Root lipid levels across Arabidopsis IRE1 mutant and complemented lines with and without tunicamycin (positive-ion mode)

Seedlings of wild-type Arabidopsis, an ire1a ire1b double mutant and the double mutant complemented with either IRE1A or IRE1B were grown for 14 days on medium with tunicamycin or DMSO alone. Tunicamycin blocks N-linked glycosylation in the endoplasmic reticulum, causing ER stress that IRE1 senses to activate part of the unfolded protein response. Root lipids were profiled by reverse-phase LC-MS in positive-ion mode.

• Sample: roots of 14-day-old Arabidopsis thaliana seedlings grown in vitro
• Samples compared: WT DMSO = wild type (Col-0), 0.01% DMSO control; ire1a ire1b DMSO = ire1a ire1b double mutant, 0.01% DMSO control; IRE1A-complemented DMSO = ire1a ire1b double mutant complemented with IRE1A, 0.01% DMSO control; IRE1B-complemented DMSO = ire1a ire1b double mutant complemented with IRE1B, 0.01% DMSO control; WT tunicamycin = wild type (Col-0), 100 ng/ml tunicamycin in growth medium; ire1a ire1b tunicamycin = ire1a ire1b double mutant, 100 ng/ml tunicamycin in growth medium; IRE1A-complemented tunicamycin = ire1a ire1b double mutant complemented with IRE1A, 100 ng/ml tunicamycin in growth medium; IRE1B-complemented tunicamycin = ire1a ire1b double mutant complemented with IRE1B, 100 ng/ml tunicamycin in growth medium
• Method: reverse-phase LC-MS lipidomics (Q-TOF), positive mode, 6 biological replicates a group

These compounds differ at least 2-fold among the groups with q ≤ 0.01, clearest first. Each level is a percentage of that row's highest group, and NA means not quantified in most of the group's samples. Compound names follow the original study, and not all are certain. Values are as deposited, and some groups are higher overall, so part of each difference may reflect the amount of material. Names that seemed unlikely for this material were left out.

| compound | WT DMSO | ire1a ire1b DMSO | IRE1A-complemented DMSO | IRE1B-complemented DMSO | WT tunicamycin | ire1a ire1b tunicamycin | IRE1A-complemented tunicamycin | IRE1B-complemented tunicamycin |
| --- | --- | --- | --- | --- | --- | --- | --- | --- |
| PE 36:2 | 16 | 16 | 12 | 19 | 52 | 100 | 33 | 22 |
| PG 34:1 | 11 | 13 | 8 | 19 | 91 | 100 | 45 | 29 |
| PE 34:1 | 22 | 17 | 14 | 20 | 77 | 100 | 40 | 29 |
| PE 34:3 | 33 | 27 | 22 | 31 | 84 | 100 | 53 | 37 |
| PE 36:4 | 31 | 28 | 23 | 29 | 81 | 100 | 56 | 34 |
| PE 36:3 | 26 | 26 | 20 | 29 | 70 | 100 | 46 | 34 |
| PE 34:2 | 33 | 27 | 24 | 30 | 87 | 100 | 53 | 37 |
| PE 36:5 | 37 | 31 | 27 | 33 | 85 | 100 | 57 | 40 |
| PE 36:6 | 41 | 32 | 27 | 37 | 87 | 100 | 57 | 43 |
| PG 34:2 | 23 | 22 | 19 | 26 | 97 | 100 | 52 | 39 |
| LPE 18:2 | 20 | 20 | 13 | 16 | 57 | 100 | 50 | 30 |
| PG 34:3 | 34 | 31 | 25 | 37 | 100 | 97 | 59 | 45 |
| TG 18:1_18:1_18:1 | 100 | 57 | 71 | 35 | 14 | 30 | 11 | 9 |
| Docosyl ferulate | 35 | 59 | 50 | 66 | 51 | 81 | 100 | 86 |
| TG 16:0_18:1_18:1 | 100 | 55 | 71 | 35 | 20 | 44 | 16 | 13 |
| TG 18:1_18:1_18:2 | 100 | 59 | 74 | 39 | 24 | 47 | 20 | 15 |
| TG 16:0_18:1_18:2 | 100 | 62 | 77 | 45 | 33 | 71 | 26 | 18 |
| LPC 18:1 | 35 | 27 | 27 | 28 | 56 | 100 | 52 | 36 |
| TG 16:0_18:0_18:1 | 100 | 63 | 64 | 41 | 49 | 95 | 35 | 27 |
| TG 16:0_16:0_18:1 | 100 | 58 | 63 | 43 | 40 | 90 | 32 | 26 |
| TG 16:0_16:0_18:2 or TG 14:0_18:1_18:1 | 42 | 49 | 47 | 44 | 36 | 100 | 48 | 36 |
| Docosyl caffeate | 72 | 81 | 86 | 81 | 100 | 60 | 61 | 48 |

Phosphatidylethanolamines and phosphatidylglycerols rise in all tunicamycin-treated groups and mostly peak in the treated double mutant. Oleate-rich triacylglycerols such as TG 18:1_18:1_18:1 are highest in untreated wild-type roots, lower in the untreated mutant and complemented lines, and lowest in the treated complemented lines.